PC P-36:4

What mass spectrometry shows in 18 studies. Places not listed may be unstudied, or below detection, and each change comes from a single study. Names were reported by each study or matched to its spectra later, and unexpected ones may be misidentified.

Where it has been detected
• blood serum (Homo sapiens)  3 studies
• blood plasma (Homo sapiens)  3 studies
• heart (Mus musculus)  2 studies
• lung (Canis lupus familiaris)  1 study
• lung (Canis lupus familiaris with Toxocara canis)  1 study
• heart left ventricle (Homo sapiens)  1 study
• breast milk (Homo sapiens)  1 study
• monocyte-derived macrophages (Homo sapiens with Mycobacterium tuberculosis)  1 study
• colon (Macaca fascicularis)  1 study
• gastrocnemius muscle (Mus musculus)  1 study
• liver (Mus musculus)  1 study
• colon contents (Mus musculus)  1 study
• colon contents (Mus musculus with Trichinella spiralis)  1 study
• blood serum (Rattus norvegicus)  1 study

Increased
• nicotinamide riboside chow (8 weeks) vs control chow, Taz knockout [heart of mice]: 1.9x (n=6)
• FACS sorting vs directly pelleted [thioglycollate-elicited peritoneal macrophages of 12-week-old C57BL/6 mice]: 1.7x (n=5)